**Homarine**

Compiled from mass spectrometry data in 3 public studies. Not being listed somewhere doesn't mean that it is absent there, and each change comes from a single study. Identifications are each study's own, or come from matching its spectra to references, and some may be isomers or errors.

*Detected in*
• cultured cells (Chaetoceros affinis)  1 study
• cultured cells (Gephyrocapsa oceanica)  1 study
• cultured cells (Prymnesium polylepis)  1 study
• cultured cells (Thalassiosira pseudonana)  1 study

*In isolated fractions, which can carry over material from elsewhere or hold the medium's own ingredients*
• seawater, dissolved metabolites (Gorgonia ventalina)  1 study
• seawater, dissolved metabolites (Plexaura homomalla)  1 study
• seawater, dissolved metabolites (Porites astreoides)  1 study
• seawater, dissolved metabolites (Ramicrusta textilis)  1 study
• seawater, dissolved metabolites (Siderastrea siderea)  1 study

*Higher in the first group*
• cultured cells of the raphidophyte Heterosigma akashiwo CCMP2393 | nitrogen stress vs nutrient replete | 5.4x (n=3)
• cultures of the diatom Thalassiosira pseudonana CCMP1335 | cobalamin limitation vs cobalamin replete, both under low light | 2.2x (n=3)

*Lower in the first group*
• cultured cells of the coccolithophore Gephyrocapsa oceanica RCC1303 | nitrogen stress vs nutrient replete | 1.7x (n=3)